# GC-MS metabolite profile of rumen contents from Small Tail Han lambs on a basal diet

Mixed solid and liquid rumen contents were taken at slaughter from male Small Tail Han crossbred lambs that were 3 months old at the start of 52 days on a basal diet. These animals were the unsupplemented control in a feeding trial of Zanthoxylum bungeanum (Sichuan pepper) essential oil. Metabolites were derivatized and measured by gas chromatography time-of-flight mass spectrometry, which suits small polar compounds such as sugars, organic acids, amino acids and fatty acids.

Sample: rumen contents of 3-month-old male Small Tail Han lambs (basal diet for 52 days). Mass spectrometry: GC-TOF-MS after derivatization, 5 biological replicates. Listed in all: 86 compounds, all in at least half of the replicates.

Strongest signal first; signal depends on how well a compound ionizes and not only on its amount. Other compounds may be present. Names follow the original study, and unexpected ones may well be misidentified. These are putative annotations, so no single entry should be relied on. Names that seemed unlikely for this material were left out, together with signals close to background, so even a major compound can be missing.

Phosphate; Stearic acid; Palmitic acid; Maltose; Xylose; Ribose; Elaidic acid; Alanine; Hydrocinnamic acid; Phenylacetic acid; Pyroglutamic acid; Glycine.
Cellobiose; 2-Oxobutanoic acid; Glyceric acid; myo-Inositol; 5-Aminopentanoic acid; Uracil; Glycolic acid; Linoleic acid; Valine; Proline; GABA; Ethanolamine.
Isoleucine; N-Acetylgalactosamine; Lactic acid; Serine; Hypoxanthine; Succinic acid; 3-Aminoisobutyric acid; Tyramine: seen in 3 of 5; Maltotriose; Adenine; Malic acid; Aspartic acid.
Catechol: seen in 4 of 5; 3-Methyl-2-oxobutanoic acid; Pentadecanoic acid; Inosine; Citrulline; Thymine; Azelaic acid; Putrescine; Fructose; Benzoic acid; Ferulic acid; Heptadecanoic acid.
Myristic acid; Fucose; Arachidic acid; 3-Hydroxypropionic acid; Glucose 6-phosphate: seen in 3 of 5; Diaminopimelic acid; Xanthine; Galacturonic acid; 3-Hydroxybutyric acid; Methylmalonic acid; Glycerol 1-phosphate; Nonanoic acid.
Gluconic acid; Phenylalanine; MG 16:0; beta-Alanine; Glutamic acid; Uridine; Phosphoethanolamine: seen in 4 of 5; Malonic acid; Sphinganine; Cytosine; Behenic acid; Ketoleucine.
Ornithine; 3-(3-Hydroxyphenyl)propanoic acid; Pantothenic acid; Coprostanone; Lignoceric acid; Adenosine; Fumaric acid; alpha-Tocopherol: seen in 4 of 5; Deoxyadenosine; Pyruvic acid; 4-Hydroxyphenylacetic acid; Deoxyguanosine.
2-Aminoethylphosphonic acid; Glucuronic acid: seen in 4 of 5.

Stearic acid ranks above palmitic acid, which fits the rumen, where microbes hydrogenate dietary unsaturated fatty acids to stearate. Sugars released from plant polysaccharides, such as maltose, xylose and cellobiose, sit near the top. Diaminopimelic acid, a building block of bacterial cell walls, is also detected, a reminder that the contents include a large microbial population.